**Metabolites in rat liver grafts about four months after transplantation (positive-ion LC-MS)**

Male Lewis rats received orthotopic liver transplants from donors that had been fed either a methionine-choline deficient diet, which produces macrovesicular steatosis, or a matched sufficient control diet. Recipients ate a standard diet, and the grafts of long-term survivors were sampled about four months after surgery. Grafts from both donor diets are combined here and profiled by reversed-phase UHPLC-MS/MS in positive ion mode.

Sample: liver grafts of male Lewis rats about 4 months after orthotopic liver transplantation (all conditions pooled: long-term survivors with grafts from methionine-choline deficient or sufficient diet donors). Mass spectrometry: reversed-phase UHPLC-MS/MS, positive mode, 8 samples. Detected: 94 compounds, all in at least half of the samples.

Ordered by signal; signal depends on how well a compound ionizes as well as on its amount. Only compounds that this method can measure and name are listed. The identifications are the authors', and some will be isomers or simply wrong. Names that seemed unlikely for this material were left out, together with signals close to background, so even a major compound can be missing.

- Glutathione disulfide
- Betaine
- Carnitine
- Phosphocholine
- Hypoxanthine
- Nicotinamide
- Tryptophan
- LPC 22:6
- Glutamine
- Glutamic acid
- LPE 22:6
- LPE 20:4
- CAR 18:1
- Choline
- Creatine
- CAR 16:0
- CAR 18:2
- Pyroglutamic acid
- CAR 2:0
- Phenylalanine
- Proline
- LPE 18:2
- CAR 20:4
- NAD+
- MG 18:1
- CAR 3:0
- CAR 16:1
- Spermidine
- Inosine
- Lysine
- Pantothenic acid
- 5'-Methylthioadenosine
- PC 18:0_20:5
- SM 34:1;O2
- Cys-Gly
- LPE 18:1
- Histidine
- Aspartic acid
- CAR 18:0
- Adenine
- UMP
- N-Acetylglutamic acid
- gamma-Glu-Leu
- CAR 6:0
- N1-Methyl-4-pyridone-3-carboxamide
- S-Adenosylmethionine
- 1-Methylnicotinamide
- GMP
- Sphingosine
- PE 18:2_18:2
- Isoleucine
- Spermine
- Serine
- Retinol
- Pipecolic acid
- CAR 10:0
- Hippuric acid
- LPE 16:1
- Gly-Pro
- Phenylacetylglycine
- Ornithine
- Creatinine
- N6-Acetyllysine
- PC 16:0_16:0
- Citrulline
- Glycerol 3-phosphate
- CAR 10:1
- Hypotaurine
- Cytidine
- Riboflavin
- Cysteine-glutathione disulfide
- 6-Phosphogluconic acid
- 9,10-DiHOME
- N6,N6,N6-Trimethyllysine
- CMP
- Corticosterone
- Taurocholic acid
- Ascorbic acid
- Trimethylamine N-oxide
- IMP
- Fumaric acid
- PE 18:1_18:1
- Asp-Phe
- N-Acetylaspartic acid
- Phenylacetylglutamine
- Pseudouridine
- Gly-Leu
- 5-Methyltetrahydrofolic acid
- 5-Hydroxyindoleacetic acid
- Pro-Leu
- Indole-3-acetic acid
- Indolelactic acid
- NADP+
- Biotin

Oxidized glutathione and betaine dominate. Betaine is a hepatic methyl donor for remethylating homocysteine to methionine. Carnitine, phosphocholine, choline and a series of acylcarnitines are also prominent, in keeping with hepatic choline metabolism and fatty acid oxidation.